== Hydroxyproline ==

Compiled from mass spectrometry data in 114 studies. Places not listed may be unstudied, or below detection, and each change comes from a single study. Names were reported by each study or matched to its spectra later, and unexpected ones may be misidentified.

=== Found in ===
- blood plasma (Homo sapiens)  11 studies
- blood serum (Homo sapiens)  10 studies
- feces (Mus musculus)  7 studies
- liver (Mus musculus)  6 studies
- blood serum (Mus musculus)  6 studies
- feces (Homo sapiens)  4 studies
- blood plasma (Mus musculus)  4 studies
- blood serum (Rattus norvegicus)  3 studies
- HepG2 cells (Homo sapiens)  2 studies
- urine (Homo sapiens)  2 studies
- cecal contents (Mus musculus)  2 studies
- liver (Oncorhynchus mykiss)  2 studies
- kidney (Rattus norvegicus)  2 studies
- blood plasma (Sus scrofa)  2 studies
- skin (Ahaetulla prasina)  1 study
- midgut (Bombyx mori)  1 study
- rectal contents (Bos taurus)  1 study
- colostrum (Bos taurus)  1 study
- milk (Bos taurus)  1 study
- blood serum (Canis lupus familiaris)  1 study
- cerebrospinal fluid (Canis lupus familiaris)  1 study
- blood serum (Capra hircus)  1 study
- cultured cells (Chaetoceros affinis)  1 study
- larva (Danio rerio)  1 study
- hemolymph (Drosophila melanogaster)  1 study
- cecal contents (Gallus gallus)  1 study
- cultured cells (Gephyrocapsa oceanica)  1 study
- hemolymph (Glossina morsitans morsitans)  1 study
- vaginal secretion (Homo sapiens)  1 study
- pluripotent stem cells (Homo sapiens)  1 study
- definitive endoderm (Homo sapiens)  1 study
- U2OS cells (Homo sapiens)  1 study
- blood plasma (Homo sapiens with Plasmodium falciparum)  1 study
- skin (Homo sapiens)  1 study
- leukocytes (Homo sapiens)  1 study
- SCC13 cells (Homo sapiens)  1 study
- OVCAR-8 cells (Homo sapiens)  1 study
- 786-O cells (Homo sapiens)  1 study
- follicular fluid (Homo sapiens)  1 study
- THP-1 cells (Homo sapiens)  1 study
- pancreas (Homo sapiens)  1 study
- ISE6 cells (Ixodes scapularis)  1 study
- ISE6 cells (Ixodes scapularis with Anaplasma phagocytophilum)  1 study
- ISE6 cells (Ixodes scapularis with Borrelia burgdorferi)  1 study
- ISE6 cells (Ixodes scapularis with Rickettsia buchneri)  1 study
- seed (Medicago truncatula)  1 study
- hippocampus (Mus musculus)  1 study
- bone marrow-derived dendritic cells (Mus musculus)  1 study
- femur (Mus musculus)  1 study
- eosinophils (Mus musculus)  1 study
- heart (Mus musculus)  1 study
- mammary epithelial organoids (Mus musculus)  1 study
- lung (Mus musculus)  1 study
- lens (Mus musculus)  1 study
- epididymal white adipose tissue (Mus musculus)  1 study
- skeletal muscle (Mus musculus)  1 study
- visceral white adipose tissue (Mus musculus)  1 study
- prostate (Mus musculus)  1 study
- quadriceps muscle (Mus musculus)  1 study
- brain (Mus musculus)  1 study
- cerebral cortex (Mus musculus)  1 study
- renal cortex (Mus musculus)  1 study
- renal medulla (Mus musculus)  1 study
- colon contents (Mus musculus)  1 study
- bone marrow-derived macrophages (Mus musculus)  1 study
- abdominal aorta (Oryctolagus cuniculus)  1 study
- blood plasma (Ovis aries)  1 study
- feces (Ovis aries)  1 study
- blood serum (Ovis aries)  1 study
- cultured cells (Prymnesium polylepis)  1 study
- feces (Rattus norvegicus)  1 study
- urine (Rattus norvegicus)  1 study
- liver (Rattus norvegicus)  1 study
- NRK-49F cells (Rattus norvegicus)  1 study
- lung (Rattus norvegicus)  1 study
- flower (Salix songarica)  1 study
- leaf (Salix songarica)  1 study
- cultured cells (Salmonella enterica)  1 study
- cultured cells (Staphylococcus aureus)  1 study
- feces (Sus scrofa)  1 study
- liver (Sus scrofa)  1 study
- heart (Sus scrofa)  1 study
- leaf (Triticum aestivum)  1 study
- leaf (Triticum aestivum with Zymoseptoria tritici)  1 study
- leaf (Vitis vinifera)  1 study
- supragingival dental plaque (microbial community with Homo sapiens)  1 study

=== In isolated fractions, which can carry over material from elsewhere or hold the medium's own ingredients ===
- mammary epithelial organoids, culture medium (Mus musculus)  1 study
- mammary gland, culture medium (Mus musculus)  1 study
- seawater, dissolved fraction (microbial community)  1 study
- coral reef seawater, dissolved organic matter (microbial community)  1 study
- biological soil crust, soil water (microbial community)  1 study

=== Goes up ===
- nitrogen stress vs nutrient replete, in cultured cells of the raphidophyte Heterosigma akashiwo CCMP2393: 1.5× (n=3)
- nitrogen stress vs nutrient replete, in cultured cells of the haptophyte Prymnesium (Chrysochromulina) polylepis CCMP1757: 2.8× (n=3)
- definitive endoderm vs pluripotent stem cells, wild type, in definitive endoderm cells differentiated from human pluripotent stem cells vs human pluripotent stem cells: 2.2× (n=8)
- antibiotic cocktail (3 days) vs untreated, in faeces of 8-week-old male C57BL/6 mice: 1.6× (n=38)
- esca chlorotic leaves vs healthy vines, in leaves of field-grown Vitis vinifera 'Malvasia Fina' vines: 1.7× (n=6)
- esca scorched leaves vs healthy vines, in leaves of field-grown Vitis vinifera 'Malvasia Fina' vines: 1.6× (n=6)
- regressed-tumor residual glands vs healthy wild-type glands, in culture medium of mammary gland explants from TetO-cMYC/TetO-Neu/MMTV-rtTA model mice cultured for 8 h: 5.9× (n=3)

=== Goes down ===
- podophyllotoxin (20 mg/kg/day) vs control, in serum of Sprague-Dawley rats: 3.4× (n=7)
- high-fat diet vs standard diet, NQO1 transgenic, in blood serum of adult male C57BL/6J mice: 1.6× (n=5)
- podophyllotoxin vs control, in colonic feces of Sprague-Dawley rats: 4.9× (n=7)
- podophyllotoxin (20 mg/kg/day) vs control, in kidney of Sprague-Dawley rats: 2.8× (n=7)
- high-fat diet vs standard diet, NQO1 transgenic, in liver of adult male C57BL/6J mice: 1.8× (n=5)
- high-fat high-sucrose diet vs low-fat low-sucrose diet, in liver of C57BL/6 mice: 2.7× (n=8)
- antibody staining plus FACS sorting vs direct pelleting, in thioglycollate-elicited peritoneal macrophages from C57BL/6 mice: 2.6× (n=5)